**gamma-Linolenic acid**

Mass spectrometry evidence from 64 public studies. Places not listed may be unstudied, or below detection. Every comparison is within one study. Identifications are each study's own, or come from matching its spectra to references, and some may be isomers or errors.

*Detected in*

blood serum (Homo sapiens)  8 studies
blood plasma (Homo sapiens)  8 studies
feces (Mus musculus)  6 studies
blood serum (Mus musculus)  5 studies
feces (Homo sapiens)  4 studies
cecal contents (Mus musculus)  4 studies
liver (Mus musculus)  4 studies
colon contents (Mus musculus)  2 studies
feces (Bos taurus)  1 study
blood plasma (Bos taurus)  1 study
hindgut (Cyprinus carpio)  1 study
hindgut (Cyprinus carpio with Aeromonas hydrophila)  1 study
intestinal contents (Cyprinus carpio)  1 study
brain (Eleutheronema tetradactylum)  1 study
intestine (Eleutheronema tetradactylum)  1 study
A549 cells (Homo sapiens)  1 study
stomach (Homo sapiens)  1 study
diabetic foot ulcer (Homo sapiens with Staphylococcus aureus)  1 study
enthesis interstitial fluid (Mus musculus)  1 study
hepatocellular carcinoma (Mus musculus)  1 study
heart (Mus musculus)  1 study
liver tumor (Mus musculus)  1 study
blood plasma (Mus musculus)  1 study
uterus (Mus musculus)  1 study
blood serum (Oreochromis niloticus)  1 study
longissimus dorsi muscle (Ovis aries)  1 study
rumen fluid (Ovis aries)  1 study
blood serum (Rattus norvegicus)  1 study
hippocampus (Rattus norvegicus)  1 study
blood plasma (Rattus norvegicus)  1 study
intestine (Seriola dumerili)  1 study
oocytes (Sus scrofa)  1 study

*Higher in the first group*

preterm vs term delivery, both without PCOS [mid-trimester blood plasma of pregnant women]: 1.5-fold (n=41)
inflammatory bowel disease vs healthy controls [human feces]: 2.1-fold (n=43)
intermittent fasting vs control [liver tissue of mice with MAFLD-associated hepatocellular carcinoma]: 1.8-fold (n=5)

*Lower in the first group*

Newcastle disease virus infection (MOI 3, 24 h) vs mock [human A549 lung carcinoma cells]: 1.8-fold (n=5)
early supplementary milk replacer vs sow's milk only [jejunal contents of 21-day-old Bamei suckling piglets]: 1.5-fold (n=17)